== Polar metabolite changes between early and mid embryogenesis in Anopheles gambiae ==

Embryos from blood-fed Anopheles gambiae females injected with control GFP dsRNA were collected 4–6 and 22–24 hours after laying, and their water-soluble metabolites were compared by LC-MS. Over this interval the mosquito embryo moves from early cleavage and blastoderm stages into germ band formation and organogenesis.

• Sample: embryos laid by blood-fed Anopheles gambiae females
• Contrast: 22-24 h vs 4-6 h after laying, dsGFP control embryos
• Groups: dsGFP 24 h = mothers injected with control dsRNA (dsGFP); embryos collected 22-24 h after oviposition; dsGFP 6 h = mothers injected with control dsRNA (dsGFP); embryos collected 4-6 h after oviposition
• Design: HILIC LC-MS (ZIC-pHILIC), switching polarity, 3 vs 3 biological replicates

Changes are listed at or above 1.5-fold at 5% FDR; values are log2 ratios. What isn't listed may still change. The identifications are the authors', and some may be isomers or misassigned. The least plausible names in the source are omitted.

Of 101 compounds compared, 23 were higher and 12 lower in “dsGFP 24 h” than in “dsGFP 6 h”.

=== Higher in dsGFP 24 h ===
{"compound": "Disaccharide", "log2 ratio": "+7.2", "q": 0.0004}
{"compound": "2-Aminoadipic acid", "log2 ratio": "+6.4", "q": 0.0002}
{"compound": "Inositol", "log2 ratio": "+6.1", "q": 0.0002}
{"compound": "N6,N6,N6-Trimethyllysine", "log2 ratio": "+3.6", "q": 0.008}
{"compound": "Glucosamine 6-phosphate", "log2 ratio": "+3.3", "q": 0.002}
{"compound": "GMP", "log2 ratio": "+2.9", "q": 0.008}
{"compound": "Uridine", "log2 ratio": "+2.7", "q": 0.01}
{"compound": "Taurine", "log2 ratio": "+2.4", "q": 0.008}
{"compound": "CMP", "log2 ratio": "+2.4", "q": 0.008}
{"compound": "Cytidine", "log2 ratio": "+2.3", "q": 0.02}
{"compound": "Uracil", "log2 ratio": "+2.3", "q": 0.008}
{"compound": "Xanthine", "log2 ratio": "+2.2", "q": 0.008}
{"compound": "CDP-choline", "log2 ratio": "+2.2", "q": 0.008}
{"compound": "Uric acid", "log2 ratio": "+2.1", "q": 0.008}
{"compound": "UMP", "log2 ratio": "+2.0", "q": 0.006}
{"compound": "Hexose phosphate", "log2 ratio": "+2.0", "q": 0.02}
{"compound": "AMP", "log2 ratio": "+1.9", "q": 0.02}
{"compound": "Choline", "log2 ratio": "+1.9", "q": 0.009}
{"compound": "Sedoheptulose 7-phosphate", "log2 ratio": "+1.8", "q": 0.03}
{"compound": "Tyrosine", "log2 ratio": "+1.7", "q": 0.002}
{"compound": "Malic acid", "log2 ratio": "+1.7", "q": 0.008}
{"compound": "N6-Acetyllysine", "log2 ratio": "+1.6", "q": 0.003}
{"compound": "CAR 2:0", "log2 ratio": "+1.6", "q": 0.01}

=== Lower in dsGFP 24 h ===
{"name": "Glu-Glu", "log2 ratio": -3.5, "q": 0.002}
{"name": "Orotic acid", "log2 ratio": -2.9, "q": 0.002}
{"name": "UDP", "log2 ratio": -2.7, "q": 0.008}
{"name": "dTMP", "log2 ratio": -2.1, "q": 0.02}
{"name": "N-Acetylglucosamine 1-phosphate", "log2 ratio": -2.0, "q": 0.005}
{"name": "Phosphocholine", "log2 ratio": -1.5, "q": 0.0002}
{"name": "Serine", "log2 ratio": -1.4, "q": 0.008}
{"name": "Tryptophan", "log2 ratio": -1.2, "q": 0.03}
{"name": "Cytosine", "log2 ratio": -1.1, "q": 0.03}
{"name": "Asparagine", "log2 ratio": -0.9, "q": 0.02}
{"name": "Phenylalanine", "log2 ratio": -0.8, "q": 0.02}
{"name": "Carnitine", "log2 ratio": -0.6, "q": 0.008}

A disaccharide, inositol, 2-aminoadipic acid and trimethyllysine show the largest rises, together with nucleosides and nucleotide monophosphates such as uridine, cytidine, GMP, CMP and UMP. The dipeptide Glu-Glu, orotic acid, UDP and dTMP fall over the same period.